**Metabolites in culture medium of primary rat hepatocytes after 24 h with solvent control**

Cryopreserved hepatocytes from male Wistar rats were thawed, plated on collagen and, after overnight attachment, kept for 24 h with 0.1% DMSO. This DMSO treatment is the solvent control for exposure to tebufenpyrad, a pesticide that inhibits mitochondrial respiratory complex I. The conditioned medium was collected and analysed by untargeted reversed-phase LC-MS/MS in positive ion mode.

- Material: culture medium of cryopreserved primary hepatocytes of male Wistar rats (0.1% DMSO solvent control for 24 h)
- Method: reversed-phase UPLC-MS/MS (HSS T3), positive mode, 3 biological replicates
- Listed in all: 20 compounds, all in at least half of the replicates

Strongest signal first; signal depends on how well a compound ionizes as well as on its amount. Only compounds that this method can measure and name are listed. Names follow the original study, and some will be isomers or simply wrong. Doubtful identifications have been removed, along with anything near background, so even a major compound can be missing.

1. 4-Acetamidobutanoic acid
2. Phenylalanine
3. Leucine
4. Nicotinamide
5. 1-Methylnicotinamide
6. Phenylacetylglycine
7. Glutamine
8. N1-Acetylspermidine
9. Lysine
10. Adenosine
11. Proline
12. Kynurenine
13. Pyridoxal
14. Methionine
15. 5-Aminovaleric acid betaine
16. 4-Pyridoxic acid
17. Riboflavin
18. LPC 18:2
19. N-Formylmethionine
20. LPC 16:1 (tentative)

Much of the list reflects the culture medium itself: amino acids such as phenylalanine, leucine, glutamine and lysine, and vitamins such as nicotinamide, pyridoxal and riboflavin. Alongside these are compounds that the hepatocytes release, including 1-methylnicotinamide, 4-pyridoxic acid, N1-acetylspermidine, kynurenine and phenylacetylglycine. Phenylacetylglycine is the glycine conjugate of phenylacetate, the form that rodents make.